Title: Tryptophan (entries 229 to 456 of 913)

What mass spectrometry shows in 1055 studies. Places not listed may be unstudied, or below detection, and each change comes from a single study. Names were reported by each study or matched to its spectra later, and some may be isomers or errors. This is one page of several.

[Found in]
intestine (Eleutheronema tetradactylum): 1 study
epidermis (Epinephelus fuscoguttatus x Epinephelus lanceolatus): 1 study
milk (Equus asinus): 1 study
milk (Equus caballus): 1 study
floral nectar (Eriobotrya japonica): 1 study
honey (Eriobotrya japonica): 1 study
cultured cells (Euglena gracilis): 1 study
blood serum (Felis catus): 1 study
feces (Felis catus): 1 study
cultured cells (Fistulifera pelliculosa): 1 study
root (Fragaria x ananassa): 1 study
fruit (Fragaria x ananassa): 1 study
fruit (Fragaria × ananassa): 1 study
mycelium (Fusarium oxysporum): 1 study
lung (Gallus gallus): 1 study
lung (Gallus gallus with Avian orthoavulavirus 1): 1 study
ileal contents (Gallus gallus): 1 study
blood plasma (Gallus gallus): 1 study
blood plasma (Gallus gallus with Mycoplasma synoviae): 1 study
intestinal contents (Gallus gallus): 1 study
seminal plasma (Gallus gallus): 1 study
breast muscle (Gallus gallus): 1 study
cecum (Gallus gallus): 1 study
jejunal contents (Gallus gallus): 1 study
feces (Gallus gallus): 1 study
liver (Gallus gallus): 1 study
subcutaneous adipose tissue (Gallus gallus domesticus): 1 study
tuber (Gastrodia elata with Heyndrickxia coagulans): 1 study
cultured cells (Gephyrocapsa oceanica): 1 study
leaf (Ginkgo biloba): 1 study
mycelium (Glomerella cingulata): 1 study
hemolymph (Glossina morsitans morsitans): 1 study
hypocotyl (Glycine max with Rhizoctonia solani): 1 study
tempeh (Glycine max with Rhizopus sp.): 1 study
leaf (Glycine max): 1 study
seed (Glycine max): 1 study
stem (Glycine max): 1 study
cultured cells (Hannaella zeae): 1 study
cultured cells (Helicobacter pylori): 1 study
SiHa cells (Homo sapiens): 1 study
nasal cavity (Homo sapiens): 1 study
HONE-1 cells (Homo sapiens): 1 study
T47D cells (Homo sapiens): 1 study
MT-4 cells (Homo sapiens): 1 study
myometrium (Homo sapiens): 1 study
HAP1 cells (Homo sapiens): 1 study
carotid atherosclerotic plaque (Homo sapiens): 1 study
granulosa cells (Homo sapiens): 1 study
KGN cells (Homo sapiens): 1 study
vaginal secretion (Homo sapiens): 1 study
iPSC-derived neural cells (Homo sapiens): 1 study
aortic valve (Homo sapiens): 1 study
vagina (Homo sapiens): 1 study
brain organoids (Homo sapiens): 1 study
HCT116 cells (Homo sapiens): 1 study
Huh7 cells (Homo sapiens): 1 study
H1792 cells (Homo sapiens): 1 study
bronchoalveolar lavage fluid (Homo sapiens): 1 study
colostrum (Homo sapiens): 1 study
HK-2 cells (Homo sapiens): 1 study
dried blood spot (Homo sapiens): 1 study
diabetic foot ulcer (Homo sapiens with Staphylococcus aureus): 1 study
colon (Homo sapiens): 1 study
THLE-2 cells (Homo sapiens): 1 study
left atrial appendage (Homo sapiens): 1 study
monocytes (Homo sapiens): 1 study
CD14+ monocytes (Homo sapiens): 1 study
thrombus (Homo sapiens): 1 study
adipose tissue (Homo sapiens): 1 study
skin fibroblasts (Homo sapiens): 1 study
platelets (Homo sapiens): 1 study
A549 cells (Homo sapiens): 1 study
A549 cells (Homo sapiens with Alphainfluenzavirus influenzae): 1 study
glioma cells (Homo sapiens): 1 study
pluripotent stem cells (Homo sapiens): 1 study
definitive endoderm (Homo sapiens): 1 study
kidney (Homo sapiens): 1 study
vitreous humor (Homo sapiens): 1 study
biliary organoids (Homo sapiens): 1 study
Hep3B cells (Homo sapiens): 1 study
podocytes (Homo sapiens): 1 study
SH-SY5Y cells (Homo sapiens): 1 study
gastric cancer cell lines (Homo sapiens): 1 study
AGS cells (Homo sapiens with Helicobacter pylori): 1 study
AGS cells (Homo sapiens with Helicobacter pylori with Latilactobacillus sakei): 1 study
A2780/DDP cells (Homo sapiens): 1 study
breast (Homo sapiens): 1 study
bronchial epithelial lining fluid (Homo sapiens): 1 study
Ramos cells (Homo sapiens): 1 study
B cells (Homo sapiens): 1 study
B cells (Homo sapiens with Human gammaherpesvirus 4): 1 study
PC-3M cells (Homo sapiens): 1 study
ciPTEC cells (Homo sapiens): 1 study
sweat (Homo sapiens): 1 study
Calu-3 cells (Homo sapiens): 1 study
blood plasma (Homo sapiens with Plasmodium falciparum): 1 study
skin (Homo sapiens): 1 study
patient-derived xenograft tumor (Homo sapiens with Mus musculus): 1 study
breast tumor (Homo sapiens): 1 study
meconium (Homo sapiens): 1 study
leukocytes (Homo sapiens): 1 study
cerebrospinal fluid (Homo sapiens with Trypanosoma brucei): 1 study
blood plasma (Homo sapiens with Trypanosoma brucei): 1 study
U-87 MG cells (Homo sapiens): 1 study
U-373MG cells (Homo sapiens): 1 study
MIA PaCa-2 cells (Homo sapiens): 1 study
uterine fluid (Homo sapiens): 1 study
SCC13 cells (Homo sapiens): 1 study
semen (Homo sapiens): 1 study
MCF-7 cells (Homo sapiens): 1 study
MDA-MB-231 cells (Homo sapiens): 1 study
HSC-3 cells (Homo sapiens): 1 study
ciPTEC-14.4 cells (Homo sapiens): 1 study
NCI-H295R cells (Homo sapiens): 1 study
activated T cells (Homo sapiens): 1 study
milk (Homo sapiens): 1 study
visceral adipose tissue (Homo sapiens): 1 study
glioblastoma xenograft (Homo sapiens with Mus musculus): 1 study
nasal mucus (Homo sapiens): 1 study
neuroepithelial stem cells (Homo sapiens): 1 study
H9 embryonic stem cells (Homo sapiens): 1 study
MOLT-16 cells (Homo sapiens): 1 study
regulatory T cells (Homo sapiens): 1 study
ascending aorta (Homo sapiens): 1 study
colorectum (Homo sapiens): 1 study
OVCAR-8 cells (Homo sapiens): 1 study
786-O cells (Homo sapiens): 1 study
pancreas (Homo sapiens): 1 study
Panc 10.05 cells (Homo sapiens): 1 study
grain (Hordeum vulgare): 1 study
ISE6 cells (Ixodes scapularis): 1 study
ISE6 cells (Ixodes scapularis with Anaplasma phagocytophilum): 1 study
ISE6 cells (Ixodes scapularis with Borrelia burgdorferi): 1 study
ISE6 cells (Ixodes scapularis with Rickettsia buchneri): 1 study
leaf (Kandelia obovata): 1 study
mycelium (Kitasatospora aureofaciens): 1 study
cultured cells (Lactiplantibacillus plantarum): 1 study
fermented milk (Lactococcus lactis with Bos taurus): 1 study
whey (Lactococcus lactis with Bos taurus): 1 study
bud (Lycium barbarum): 1 study
forewing (Lycorma delicatula): 1 study
anterior insular cortex (Macaca fascicularis): 1 study
parietal cortex (Macaca fascicularis): 1 study
primary visual cortex (Macaca fascicularis): 1 study
colon (Macaca fascicularis): 1 study
blood plasma (Macaca fascicularis with Plasmodium knowlesi): 1 study
bone marrow plasma (Macaca fascicularis with Plasmodium knowlesi): 1 study
blood plasma (Macaca mulatta with Plasmodium coatneyi): 1 study
bone marrow plasma (Macaca mulatta with Plasmodium knowlesi): 1 study
hepatopancreas (Macrobrachium rosenbergii): 1 study
flower bud (Malus domestica): 1 study
root (Medicago sativa): 1 study
leaf (Medicago sativa): 1 study
leaf (Medicago truncatula): 1 study
seed (Medicago truncatula): 1 study
cultured cells (Mesorhizobium metallidurans): 1 study
cultured cells (Mesotaenium endlicherianum): 1 study
cultured cells (Micromonas pusilla): 1 study
root (Monochasma savatieri): 1 study
blood serum (Moschus berezovskii): 1 study
bone marrow mesenchymal stromal cells (Mus musculus): 1 study
glioblastoma (Mus musculus): 1 study
chondrocytes (Mus musculus): 1 study
feces (Mus musculus with Romboutsia ilealis): 1 study
enthesis interstitial fluid (Mus musculus): 1 study
lung (Mus musculus with Aspergillus fumigatus): 1 study
brown adipocytes (Mus musculus): 1 study
skin (Mus musculus): 1 study
blood (Mus musculus): 1 study
dorsal skin (Mus musculus): 1 study
feces (Mus musculus with Chlamydia muridarum): 1 study
B16 cells (Mus musculus): 1 study
C2C12 cells (Mus musculus): 1 study
oral squamous cell carcinoma (Mus musculus): 1 study
femur (Mus musculus): 1 study
heart left ventricle (Mus musculus): 1 study
group 2 innate lymphoid cells (Mus musculus): 1 study
eosinophils (Mus musculus): 1 study
feces (Mus musculus with Rhizopus microsporus): 1 study
jejunum (Mus musculus): 1 study
medial prefrontal cortex (Mus musculus): 1 study
frontal lobe (Mus musculus): 1 study
feces (Mus musculus with Limosilactobacillus fermentum): 1 study
4T1 tumor (Mus musculus): 1 study
KPC cells (Mus musculus): 1 study
MSIE cells (Mus musculus): 1 study
intestine (Mus musculus): 1 study
mammary epithelial organoids (Mus musculus): 1 study
CD4+ T cells (Mus musculus): 1 study
colorectal tumor (Mus musculus): 1 study
subcutaneous adipose tissue (Mus musculus): 1 study
colonic contents (Mus musculus): 1 study
J2 macrophages (Mus musculus): 1 study
J2 macrophages (Mus musculus with Cowpox virus): 1 study
gut contents (Mus musculus): 1 study
intestinal contents (Mus musculus with Escherichia coli): 1 study
NIH-3T3 cells (Mus musculus): 1 study
small intestinal content (Mus musculus): 1 study
lens (Mus musculus): 1 study
lens fiber cells (Mus musculus): 1 study
epididymal white adipose tissue (Mus musculus): 1 study
visceral white adipose tissue (Mus musculus): 1 study
forebrain (Mus musculus with Toxoplasma gondii): 1 study
embryonic stem cells (Mus musculus): 1 study
prostate (Mus musculus): 1 study
fetal serum (Mus musculus): 1 study
Th1 cells (Mus musculus): 1 study
urine (Mus musculus): 1 study
immortalized bone marrow-derived macrophages (Mus musculus): 1 study
entorhinal cortex (Mus musculus): 1 study
primary visual cortex (Mus musculus): 1 study
induced renal tubular epithelial cells (Mus musculus): 1 study
mIMCD-3 cells (Mus musculus): 1 study
peritoneal macrophages (Mus musculus): 1 study
hematopoietic stem cells (Mus musculus): 1 study
renal cortex (Mus musculus): 1 study
renal medulla (Mus musculus): 1 study
macrophages (Mus musculus): 1 study
striatum (Mus musculus): 1 study
blood serum (Mus musculus with Babesia microti): 1 study
articular cartilage (Mus musculus): 1 study
bone marrow stromal cells (Mus musculus): 1 study
bone marrow monocytes (Mus musculus): 1 study
cultured cells (Mycobacterium tuberculosis): 1 study
cultured cells (Mycolicibacterium smegmatis): 1 study
post-larva (Mytilus edulis): 1 study
leaf (Nicotiana benthamiana): 1 study
leaf (Nicotiana tabacum with Bacillus velezensis): 1 study